**Polar metabolites detected in mouse brain by negative-mode HILIC LC-MS/MS**

Whole brains were taken from male db/db mice, which lack a functional leptin receptor and develop obesity and diabetes, and from lean db/m controls. Over 12 weeks the mice were gavaged with Pu-erh tea, its pigment fraction theabrownin, the antidiabetic drug metformin, or nothing, and a high-fat diet was given in the final 4 weeks. Metabolites were extracted in acetonitrile, methanol and water and analysed by hydrophilic interaction chromatography with negative-ion tandem mass spectrometry. This list pools the names reported for all groups.

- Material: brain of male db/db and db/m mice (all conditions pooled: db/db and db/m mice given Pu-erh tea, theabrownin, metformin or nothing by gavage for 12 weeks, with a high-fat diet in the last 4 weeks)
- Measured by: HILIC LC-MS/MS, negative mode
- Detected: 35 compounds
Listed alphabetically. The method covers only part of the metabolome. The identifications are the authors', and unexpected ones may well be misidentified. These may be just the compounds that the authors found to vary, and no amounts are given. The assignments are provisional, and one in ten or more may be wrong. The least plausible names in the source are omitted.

- 5'-Methylthioadenosine
- Adenosine
- ADP-ribose
- Aspartic acid
- Capric acid
- Dimethylglycine
- Docosahexaenoic acid
- Glutamic acid
- Glutaric acid
- Glyceric acid
- Guanosine
- Hypoxanthine
- IMP
- Isethionic acid
- LPE 18:1
- Lysine
- Malic acid
- Methionine
- N-Acetylalanine
- N-Acetylaspartylglutamic acid
- N-Acetylglutamic acid
- N-Acetylneuraminic acid
- Palmitoleic acid
- Pentadecanoic acid
- Phenylalanine
- Phosphate
- S-Adenosylhomocysteine
- Serine
- Sorbitol
- UDP-galactose
- UMP
- Uracil
- Uric acid
- Uridine
- Xanthine

The list includes many purine and pyrimidine nucleotide metabolites (adenosine, guanosine, IMP, hypoxanthine, xanthine, uric acid, UMP, uridine), plus S-adenosylhomocysteine, a methylation cycle product, and 5'-methylthioadenosine, a by-product of polyamine synthesis. N-acetylaspartylglutamic acid, an abundant neuronal dipeptide, and docosahexaenoic acid, a major brain membrane fatty acid, fit the tissue. No amounts were reported, so the list says nothing about relative abundance or about differences between groups.